**Urinary NAD-related metabolites in Parkinson's disease across nicotinamide riboside and placebo arms, before and after four weeks**

People with Parkinson's disease were randomised to oral nicotinamide riboside (1500 mg twice daily) or placebo for four weeks, and urine was sampled at baseline and at the final visit. Nicotinamide riboside is an NAD+ precursor. Surplus nicotinamide released from NAD turnover is methylated by nicotinamide N-methyltransferase to 1-methylnicotinamide, which is then oxidised to the pyridones Me-2-PY and Me-4-PY, or is converted to nicotinamide N-oxide, and these products are excreted.

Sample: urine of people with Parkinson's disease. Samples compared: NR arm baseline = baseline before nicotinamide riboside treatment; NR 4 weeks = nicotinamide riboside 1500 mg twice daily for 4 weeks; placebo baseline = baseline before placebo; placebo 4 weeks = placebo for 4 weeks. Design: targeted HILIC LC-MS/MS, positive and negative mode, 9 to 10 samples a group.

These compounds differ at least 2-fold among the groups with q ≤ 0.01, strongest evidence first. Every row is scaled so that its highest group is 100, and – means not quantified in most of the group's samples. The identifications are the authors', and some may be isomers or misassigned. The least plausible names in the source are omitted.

- Nicotinic acid riboside — NR arm baseline = <1, NR 4 weeks = 100, placebo baseline = <1, placebo 4 weeks = <1
- N1-Methyl-2-pyridone-5-carboxamide — NR arm baseline = 2, NR 4 weeks = 100, placebo baseline = 2, placebo 4 weeks = 2
- 1-Methylnicotinamide — NR arm baseline = 4, NR 4 weeks = 100, placebo baseline = 5, placebo 4 weeks = 6
- Nicotinamide N-oxide — NR arm baseline = 4, NR 4 weeks = 100, placebo baseline = 2, placebo 4 weeks = 3
- N1-Methyl-4-pyridone-3-carboxamide — NR arm baseline = 4, NR 4 weeks = 100, placebo baseline = 6, placebo 4 weeks = 5
- Nicotinamide — NR arm baseline = 24, NR 4 weeks = 100, placebo baseline = 21, placebo 4 weeks = 23

Every varying metabolite peaks in the treated arm after four weeks, while both baselines and the placebo endpoint sit at similarly low levels. Nicotinic acid riboside and the nicotinamide catabolites show the sharpest contrast, whereas nicotinamide itself differs more modestly. Nicotinamide riboside itself does not appear among the varying rows.